Title: Metabolites detected in human AGS gastric adenocarcinoma cells by positive-mode reverse-phase LC-MS

AGS cells, a human gastric adenocarcinoma line, were cultured with or without a panaxadiol derivative for 48 hours. Panaxadiol is a ginseng-derived triterpenoid aglycone, and it was chemically modified at its C3 hydroxyl group to strengthen its growth-inhibitory activity against gastric cancer cells. Metabolites were extracted from cell pellets with cold aqueous methanol and analysed by untargeted LC-MS in positive ion mode, with all conditions considered together.

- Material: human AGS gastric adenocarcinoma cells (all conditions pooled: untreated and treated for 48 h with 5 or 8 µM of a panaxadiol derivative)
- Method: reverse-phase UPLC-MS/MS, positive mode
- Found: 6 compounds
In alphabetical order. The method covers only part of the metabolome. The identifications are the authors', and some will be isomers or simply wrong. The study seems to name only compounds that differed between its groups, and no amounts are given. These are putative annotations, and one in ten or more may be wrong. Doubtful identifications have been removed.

Adenine; Adenosine; Glycine; LPC 16:0; Nicotinamide; Phenylalanine.

Purine metabolism is represented by adenine and adenosine, alongside nicotinamide, the precursor recycled into NAD+. Two amino acids, glycine and phenylalanine, appear, together with the membrane-lipid breakdown product LPC 16:0. Identifications come from untargeted spectral matching and are putative.